**Polar metabolites across salt regimes in shoots of Lotus japonicus Gifu**

Lotus japonicus plants were grown in soil for 28 days, either without salt, with NaCl raised stepwise from day 8 to final levels of 50, 100 or 150 mM, or with 25, 50 or 75 mM NaCl from germination onwards. All doses were sublethal, and plants stayed vegetative. Whole shoots were sampled in the middle of the light period, and their polar extracts were profiled by GC-MS, with values normalized to fresh weight and an internal standard.

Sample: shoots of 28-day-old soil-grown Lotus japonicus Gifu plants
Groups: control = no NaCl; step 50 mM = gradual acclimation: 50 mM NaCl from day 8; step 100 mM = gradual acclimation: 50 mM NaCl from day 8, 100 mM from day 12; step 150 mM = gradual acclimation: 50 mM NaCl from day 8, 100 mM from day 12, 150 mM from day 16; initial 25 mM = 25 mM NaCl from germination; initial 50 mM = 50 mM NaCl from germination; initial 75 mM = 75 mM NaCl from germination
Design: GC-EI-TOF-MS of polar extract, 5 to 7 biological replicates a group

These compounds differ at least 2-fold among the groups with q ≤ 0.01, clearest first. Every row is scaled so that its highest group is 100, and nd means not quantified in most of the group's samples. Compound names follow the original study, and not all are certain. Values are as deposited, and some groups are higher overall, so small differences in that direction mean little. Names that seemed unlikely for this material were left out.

| compound | control | step 50 mM | step 100 mM | step 150 mM | initial 25 mM | initial 50 mM | initial 75 mM |
| --- | --- | --- | --- | --- | --- | --- | --- |
| Malonic acid | 100 | 14 | 11 | 4 | 24 | 1 | 1 |
| Malic acid | 100 | 18 | 20 | 12 | 26 | 6 | 8 |
| Phosphate | 100 | 12 | 19 | 11 | 21 | 9 | 8 |
| Citric acid | 100 | 25 | 29 | 32 | 45 | 7 | 7 |
| Proline | 13 | 23 | 93 | 100 | 12 | 40 | 87 |
| Fructose | 11 | 6 | 7 | 6 | 5 | 86 | 100 |
| Maltose | 10 | 10 | 14 | 18 | 8 | 66 | 100 |
| Succinic acid | 100 | 33 | 29 | 27 | 39 | 18 | 15 |
| Putrescine | 20 | 25 | 20 | 22 | 18 | 59 | 100 |
| Fumaric acid | 100 | 36 | 28 | 22 | 33 | 23 | 15 |
| 4-O-Methyl-myo-inositol | 30 | 85 | 100 | 92 | 43 | 99 | 88 |
| Glucose | 14 | 13 | 10 | 11 | 10 | 65 | 100 |
| Pipecolic acid | 18 | 49 | 63 | 52 | 27 | 77 | 100 |
| Aspartic acid | 29 | 100 | 20 | 4 | 82 | 16 | 4 |
| Leucine | 22 | 26 | 19 | 22 | 18 | 36 | 100 |
| Serine | 14 | 100 | 92 | 87 | 51 | 89 | 82 |
| Glyceric acid | 100 | 66 | 76 | 62 | 62 | 42 | 20 |
| Asparagine | 44 | 100 | 19 | 4 | 30 | 11 | 13 |
| Lysine | 28 | 31 | 22 | 21 | 23 | 47 | 100 |
| Glutamine | 100 | 65 | 42 | 15 | 74 | 29 | 35 |
| 4-Hydroxycinnamic acid | 100 | 29 | 12 | 19 | 36 | 29 | 34 |
| Glutamic acid | 100 | 90 | 50 | 31 | 80 | 36 | 31 |
| Galactose | 49 | 46 | 35 | 30 | 36 | 100 | 82 |
| Glycine | 50 | 75 | 83 | 100 | 41 | 81 | 61 |
| Galactinol | 100 | 67 | 55 | 75 | 53 | 41 | 39 |
| Glucose 6-phosphate | 100 | 40 | 48 | 39 | 40 | 27 | 36 |
| Adenosine | 100 | 63 | 65 | 29 | 81 | 47 | 59 |
| Valine | 40 | 42 | 34 | 32 | 34 | 55 | 100 |
| Threonine | 43 | 100 | 85 | 70 | 74 | 79 | 92 |

Proline, the main known osmolyte of many plants, peaks at the highest step doses and at 75 mM from germination. Malonic, malic, succinic, fumaric and citric acid and phosphate are all highest without salt. Glucose, fructose, maltose and putrescine peak mainly in plants grown at 50 or 75 mM NaCl from germination, so the two ways of applying salt do not give identical profiles.